# 7-Dehydrocholic acid

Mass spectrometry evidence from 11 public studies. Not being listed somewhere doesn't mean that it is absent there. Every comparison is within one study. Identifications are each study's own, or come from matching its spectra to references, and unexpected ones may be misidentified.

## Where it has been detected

  feces (Homo sapiens)  4 studies
  feces (Mus musculus)  2 studies
  meconium (Homo sapiens)  1 study
  hepatocellular carcinoma (Mus musculus)  1 study
  colon contents (Mus musculus)  1 study
  liver (Mus musculus)  1 study
  cecal contents (Mus musculus)  1 study

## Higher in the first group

  DSS-induced colitis vs normal control [cecal contents of female C57BL/6N mice]: 5x (n=6)
  oncolytic VSVΔ51 injection vs PBS [feces of female mice]: 4x (n=4)
  sulfasalazine 500 mg/kg vs vehicle, both with 3% DSS colitis [feces of male BALB/c mice]: 3.3x (n=8)
  inflammatory bowel disease vs healthy controls [human feces]: 10x (n=43)

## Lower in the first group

  Lactobacillus xujianguonis HT111-2 vs no treatment, both with DSS colitis [cecal contents of female C57BL/6N mice]: 12x (n=6)
  Lactobacillus xujianguonis 06-2 vs no treatment, both with DSS colitis [cecal contents of female C57BL/6N mice]: 10x (n=6)
  cholestatic jaundice vs healthy [feces of human infants]: 250x (n=16)
  cholestatic jaundice vs impaired hepatic function [feces of human infants]: 140x (n=25)